Lipids detected in negative ion mode in control mouse heart

Whole heart tissue from control mice was extracted with a methanol–acetonitrile–water mixture. The extracts were analysed by liquid chromatography–tandem mass spectrometry in negative ion mode, which favours free fatty acids, acidic phospholipids such as cardiolipin and phosphatidylinositol, and phosphatidylethanolamines. These mice are the controls for a study of a two-hit heart failure model.

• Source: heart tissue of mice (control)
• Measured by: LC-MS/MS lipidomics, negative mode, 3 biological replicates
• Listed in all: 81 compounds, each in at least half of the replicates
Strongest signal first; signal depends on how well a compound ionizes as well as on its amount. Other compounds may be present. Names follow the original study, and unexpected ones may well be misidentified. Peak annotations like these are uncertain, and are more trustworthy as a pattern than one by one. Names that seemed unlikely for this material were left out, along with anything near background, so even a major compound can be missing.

• CL 18:2_18:2_18:2_18:2
• FA 22:6
• PI 18:0_20:4
• FA 18:2
• FA 20:4
• LPC 16:0
• CL 18:1_18:2_18:2_18:2
• LPE 22:6
• LPC 18:0
• LPE 18:0
• FA 18:1
• PE O-16:1_22:5
• PE O-18:1_20:4
• FA 22:5
• Palmitic acid
• CL 18:2_18:2_18:2_20:3
• PE O-16:1_20:4
• CL 18:1_18:1_18:2_18:2
• LPC 20:4
• Stearic acid
• LPE 18:1
• LPE 16:0
• PE O-20:1_20:4
• PG 16:0_18:2
• FA 22:4
• LPE 20:4
• PC 18:0_20:2
• LPE O-16:1
• CL 18:1_18:2_18:2_22:6
• LPE 18:2
• FA 20:5
• LPE O-18:1
• PE O-16:1_18:2
• FA 20:1
• PE O-16:1_18:1
• LPC 22:5
• PI 18:0_22:5
• LPE 22:5
• FA 18:3
• PE O-18:0_18:2
• LPI 18:0
• PE O-18:1_18:1
• FA 20:2
• PS 18:0_18:2
• FA 16:1
• PC 18:0_18:0
• LPG 16:0
• FA 20:3
• PC O-18:1_20:4
• PE O-20:1_22:4
• PC O-16:1_16:0
• LPC 17:0
• LPC 20:3
• Myristic acid
• PG 18:1_18:2
• PG 18:1_18:1
• PC O-18:0_16:0
• PE O-18:1_16:0
• PG 18:2_18:2
• PE 22:6_22:6
• LPC 16:1
• LPG 18:1
• PS 16:0_22:6
• CL 16:0_16:0_18:1_18:1
• LPI 20:4
• PE O-16:1_20:5
• PG 18:0_20:4
• LPG 18:0
• PG 16:0_20:4
• LPG 18:2
• PE O-16:1_16:0
• PE O-18:1_18:0
• PG 16:0_16:0
• PE 18:0_18:0
• Arachidic acid
• Heptadecanoic acid
• PC O-18:1_18:1
• DLCL 18:2_18:2
• FA 24:1
• Lignoceric acid
• PE O-20:1_20:1

Tetralinoleoyl cardiolipin (CL 18:2_18:2_18:2_18:2) ranks at the top, matching the linoleate-rich cardiolipin that is typical of heart mitochondria. Free docosahexaenoic, linoleic and arachidonic acids and PI 18:0_20:4 also rank high, together with several ether-linked PE species (plasmalogens).